## Fecal metabolite changes in mice gavaged with Rhizopus microsporus versus PBS (HILIC, positive ion mode)

Mice were given the fungus Rhizopus microsporus var. rhizopodiformis or phosphate-buffered saline by oral gavage, and their feces were compared by untargeted metabolomics. The fungus was enriched in the gut of people with metabolic-associated fatty liver disease. In mice, it was reported to disturb the gut microbiota and intestinal barrier and to promote liver fat synthesis.

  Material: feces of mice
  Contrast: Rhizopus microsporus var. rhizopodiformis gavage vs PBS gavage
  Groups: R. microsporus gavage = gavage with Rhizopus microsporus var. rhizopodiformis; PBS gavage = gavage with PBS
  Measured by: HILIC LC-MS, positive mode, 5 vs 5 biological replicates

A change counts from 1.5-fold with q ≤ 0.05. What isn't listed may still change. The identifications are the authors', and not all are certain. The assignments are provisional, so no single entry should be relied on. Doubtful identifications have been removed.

Of 146 compounds tested, 2 were higher and 1 lower in “R. microsporus gavage” than in “PBS gavage”.

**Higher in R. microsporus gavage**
Arg-Asn: 3.5-fold; Arginine: 2.8-fold.

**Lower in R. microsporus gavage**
LPC 20:4: 7.6-fold.

Free arginine and the dipeptide Arg-Asn are higher after fungal gavage, while the arachidonoyl lysophosphatidylcholine LPC 20:4 is lower. Fecal metabolites also vary with cage and microbiota, so these differences may not come from the fungus alone.